# Annotated secondary metabolites in lateral roots of kava (Piper methysticum)

Lateral roots are the thinner roots that branch from the crown root. Here they were collected from dried, mature kava plants of the noble cultivar Loa Leka in Fiji. Ethanol extracts of the powdered roots were profiled by reverse-phase LC-MS in negative mode. Metabolites were annotated by matching accurate masses to databases.

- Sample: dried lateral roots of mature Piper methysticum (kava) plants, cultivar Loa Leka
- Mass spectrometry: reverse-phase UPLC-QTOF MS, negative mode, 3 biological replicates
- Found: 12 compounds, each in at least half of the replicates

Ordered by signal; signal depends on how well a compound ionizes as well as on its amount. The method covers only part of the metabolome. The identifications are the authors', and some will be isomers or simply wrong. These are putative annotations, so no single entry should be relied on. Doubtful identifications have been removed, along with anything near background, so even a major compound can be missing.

| rank | molecule |
| --- | --- |
| 1 | Bornyl ferulate |
| 2 | Flavokawain B |
| 3 | Bornyl caffeate |
| 4 | Flavokawain A |
| 5 | 11-Hydroxy-12-methoxydihydrokawain |
| 6 | 3,4-Methylenedioxycinnamic acid |
| 7 | Methysticin |
| 8 | Dihydromethysticin |
| 9 | Bornyl p-coumarate |
| 10 | Phenylacetic acid |
| 11 | Dihydrokavain |
| 12 | Cinnamic acid |

Bornyl ferulate and bornyl caffeate are prominent, ranking with flavokawain B at the top. Both are esters of borneol with hydroxycinnamic acids. Kavalactones such as methysticin and dihydromethysticin give much weaker signals, which may partly reflect poor ionization in negative electrospray.